## Polar metabolite changes in human left-sided tubular colon adenocarcinoma versus matched normal colon (HILIC, positive mode)

Tumour tissue and adjacent normal colon were collected at surgery from patients with tubular adenocarcinoma of the left colon. Polar metabolites were compared by HILIC-MS in positive ion mode.

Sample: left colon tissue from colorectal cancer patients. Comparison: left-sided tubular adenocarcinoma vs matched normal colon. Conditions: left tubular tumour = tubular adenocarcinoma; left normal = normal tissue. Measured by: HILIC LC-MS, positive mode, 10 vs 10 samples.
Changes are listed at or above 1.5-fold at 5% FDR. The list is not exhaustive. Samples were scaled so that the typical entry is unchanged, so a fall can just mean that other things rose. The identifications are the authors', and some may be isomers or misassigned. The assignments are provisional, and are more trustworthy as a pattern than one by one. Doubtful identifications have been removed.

Of 71 compounds compared, 6 were higher and 2 lower in “left tubular tumour” than in “left normal”.

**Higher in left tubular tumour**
• Kynurenine: 2.8-fold, 9/10 agree
• Argininosuccinic acid: 2.5-fold, 9/10 agree
• N1-Acetylspermidine: 2.3-fold, 10/10 agree
• Hypotaurine: 2.3-fold, 10/10 agree
• Glycerophosphoinositol: 2.1-fold, 10/10 agree
• Ala-Asn: 1.7-fold, 10/10 agree

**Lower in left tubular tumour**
• Glu-Gln: 2-fold, 9/10 agree
• Benzoylcarnitine: 2-fold, 9/10 agree

Kynurenine, the main product of tryptophan breakdown, is 2.8-fold higher in tumour. N1-acetylspermidine, a product of polyamine catabolism, is 2.3-fold higher. Benzoylcarnitine, a conjugate of benzoate that comes largely from diet and gut microbes, is 2.0-fold lower.